Small molecules released by Morganella morganii TA43 into saline

Morganella morganii is a urease-positive relative of Proteus that colonizes catheterized urinary tracts. In this study it was classed as dampening the urease activity of Proteus mirabilis. Cells grown to mid-log phase in LB broth were pelleted, resuspended in saline and incubated for 90 minutes with aeration. The liquid was then passed through 0.22 µm and 3 kDa filters to collect small molecules in the cell-free supernatant.

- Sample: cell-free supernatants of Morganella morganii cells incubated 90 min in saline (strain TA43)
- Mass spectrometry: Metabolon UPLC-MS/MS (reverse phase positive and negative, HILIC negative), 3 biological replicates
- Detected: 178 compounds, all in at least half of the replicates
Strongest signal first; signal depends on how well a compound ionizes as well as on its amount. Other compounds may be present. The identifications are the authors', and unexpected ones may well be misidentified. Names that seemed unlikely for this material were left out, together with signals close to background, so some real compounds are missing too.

Leucine; Phenylalanine; Isoleucine; Valine; Lysine; Glutamic acid; Betaine; 2-Oxoarginine (tentative); Pyroglutamic acid; Alanine; Methionine; Arginine; Ketoleucine; Proline; N-Acetylputrescine; Tryptophan; Choline; Threonine; Succinic acid; 4-Guanidinobutanoic acid; Heptanoic acid; Glycerol; Methionine sulfoxide; Cadaverine; Uracil; Adenine.
Sulfate (tentative); Xanthine; 3-Methyl-2-oxovaleric acid; Putrescine; 2-Hydroxyglutaric acid; Phenylpyruvic acid; Fumaric acid; Imidazoleacetic acid; Nicotinic acid; 2,4-Dihydroxybutanoic acid; Cyclo(His-Pro); Histidine; Tyrosine; Malic acid; Aconitic acid; Glycine; Hypoxanthine; Trehalose: found in 2 of 3; Citric acid; 2-Oxoglutaric acid; Erythronic acid (tentative); Gly-Val; Pipecolic acid; 2-Piperidone; Cyclo(Leu-Pro); Citrulline.
Glyceric acid; 3-Methyl-2-oxobutanoic acid; Cyclo(Phe-Pro); Phenethylamine; Cyclo(Gly-Pro); 3-Amino-2-piperidone; Cyclo(Pro-Tyr); 4-Hydroxyphenylpyruvic acid; Guanine; Oxalic acid; Benzoic acid; Phosphocholine; Indole-3-carboxaldehyde; Asparagine; Isovaleric acid; Pantothenic acid; N1-Acetylspermidine or N8-Acetylspermidine; Malonic acid; Argininic acid (tentative); Cyclo(His-Pro) (tentative); Imidazolelactic acid; 3-Hydroxy-3-methylglutaric acid; Adenosine; 2-Pyrrolidinone; Ile-Gly; Thymine.
Trimethylamine N-oxide; Orotic acid; N1,N8-Diacetylspermidine (tentative); Alanyl-glutamyl-meso-diaminopimelic acid; 2-Oxoglutaramic acid (tentative); N-Acetylserine; N-Acetylaspartic acid; 2-Hydroxy-3-methylbutyric acid; myo-Inositol; 4-Hydroxybenzaldehyde; O-Acetylhomoserine; Cyclo(Phe-Pro) (tentative); Butyric acid or Isobutyric acid; Glutamine: found in 2 of 3; 2-Methylcitric acid or Homocitric acid; Thiamine; Gly-Leu: found in 2 of 3; N-Acetylglutamic acid; Kynurenine; Ribonic acid; Leu-Gly: found in 2 of 3; Arabonic acid or Xylonic acid; Cyclo(Pro-Tyr) (tentative); Phenyllactic acid; trans-4-Hydroxyproline; beta-Alanine: found in 2 of 3.
4-Hydroxyphenyllactic acid; N-Acetylmethionine sulfoxide; 3,4-Dihydroxybutyric acid; N-Acetylarginine; Pseudouridine; N-Acetylthreonine; N2-Acetylornithine; Threonic acid; N-Acetylasparagine; Tyrosol; N-Acetylleucine; Mevalonic acid; N-Acetylalanine; Mannitol or Sorbitol: found in 2 of 3; Phosphoethanolamine; Phosphoenolpyruvic acid; 7-Methylguanine; Dihydrouridine; Pro-Gly; 3-Indoleglyoxylic acid; N-Acetylphenylalanine; Glutaric acid; Phenylacetic acid; 3-Phosphoglyceric acid; Methylsuccinic acid; N-Acetylglutamine.
N-Acetylmethionine; Fructoselysine; Mannonic acid (tentative); Spermidine; Creatine; N-Acetylisoleucine; N5-Acetylornithine; Nicotinamide riboside; Isovalerylglycine; Pantoic acid; Deoxycarnitine; N6-Acetyllysine; Agmatine: found in 2 of 3; Phe-Gly: found in 2 of 3; Indolelactic acid; N-Carbamoylalanine; Homocitrulline; N-Formylmethionine; N-Formylanthranilic acid; cAMP; Thioproline; 4-Hydroxyphenylacetic acid; Isobutyrylglycine; N-Acetyltyrosine; Pyridoxamine; Saccharopine.
N-Acetylvaline; Indole-3-carboxylic acid; gamma-Glu-Gln; gamma-Glu-Leu: found in 2 of 3; Phosphoserine; N-Acetylhistidine: found in 2 of 3; gamma-Glu-Glu; 3-Hydroxyhexanoic acid; N-Acetylmuramic acid; Kynurenic acid; N-Acetylglucosamine or N-Acetylgalactosamine; Cysteic acid; Pterin; Dihydroorotic acid; Glycerol 3-phosphate: found in 2 of 3; Val-Gly: found in 2 of 3; NAD+; Guanidoacetic acid: found in 2 of 3; Methionine sulfone; Xanthosine; N2-Acetyllysine; Cyclo(Gly-Phe): found in 2 of 3.

As in other members of the Proteeae, 2-oxo acids appear alongside the amino acids. These include 2-oxoarginine, ketoleucine, phenylpyruvic acid and 3-methyl-2-oxovaleric acid, reflecting amino acid deaminase activity. Some of the amino acids may be residual growth medium.